Polar metabolites of Escherichia coli bloodstream isolate MS14386 in RPMI 1640 medium

Escherichia coli MS14386 was isolated from the blood of a patient with sepsis. For this sample, the bacteria were precultured overnight in LB broth and then incubated in RPMI 1640 defined medium at 37 °C. Cells were quenched in cold PBS, washed and extracted with methanol–water using freeze–thaw cycles. The extracts were analysed by HILIC LC–MS in negative ion mode.

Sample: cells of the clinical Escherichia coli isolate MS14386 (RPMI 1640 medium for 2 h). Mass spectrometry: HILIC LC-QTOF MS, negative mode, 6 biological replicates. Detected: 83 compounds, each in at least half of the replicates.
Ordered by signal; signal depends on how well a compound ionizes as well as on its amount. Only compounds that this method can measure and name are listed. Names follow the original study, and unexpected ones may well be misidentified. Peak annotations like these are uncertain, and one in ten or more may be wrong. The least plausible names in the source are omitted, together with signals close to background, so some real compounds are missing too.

1. Succinic acid
2. Glutamic acid
3. Malic acid
4. Pantothenic acid
5. 3-Phosphoglyceric acid
6. Xanthine
7. Glutathione disulfide
8. AMP
9. Pyroglutamic acid
10. NADH
11. Adenine
12. Adenosine
13. Trehalose
14. Valine
15. Isoleucine
16. GABA
17. Fumaric acid
18. Hypoxanthine
19. Tyrosine
20. UMP
21. Phosphoenolpyruvic acid
22. Glucose
23. Uridine
24. Acetyl-CoA
25. Glucose 6-phosphate
26. ADP
27. UDP
28. Palmitic acid
29. UDP-glucose
30. CMP
31. Leucine
32. Phenylalanine
33. Cytidine
34. Thymine
35. Coenzyme A
36. Aspartic acid
37. Glyceric acid
38. Alanine
39. N-Acetylglutamic acid
40. UDP-galactose
41. Inosine
42. Fructose
43. UDP-N-acetylglucosamine
44. 2-Oxoglutaric acid
45. Orotic acid
46. cAMP
47. Glutathione
48. Guanosine
49. GMP
50. Arginine
51. Methionine
52. Glucose 1-phosphate
53. FAD
54. ATP
55. Vaccenic acid
56. Proline
57. dAMP
58. Lauric acid
59. Citric acid
60. dCMP
61. Tryptophan
62. Thiamine pyrophosphate
63. Threonine
64. Deoxycytidine
65. Nicotinic acid
66. 2-Isopropylmalic acid
67. Myristic acid
68. Ribose
69. Uracil
70. Homoserine
71. 4-Hydroxyphenylpyruvic acid
72. Histidine
73. NADPH
74. Isocitric acid
75. Dihydroxyacetone phosphate
76. S-Adenosylhomocysteine
77. Guanine
78. 3-Methyl-2-oxovaleric acid
79. 5'-Methylthioadenosine
80. Glycerol
81. beta-Alanine
82. 2-Methylcitric acid
83. Glycerol 3-phosphate

Organic acids of central metabolism, namely succinic, malic and 3-phosphoglyceric acid, lead the list together with glutamic acid and pantothenic acid. Trehalose, a disaccharide that E. coli makes as an osmoprotectant and stress protectant, ranks among the stronger signals here. Ranks reflect ionization efficiency as well as abundance.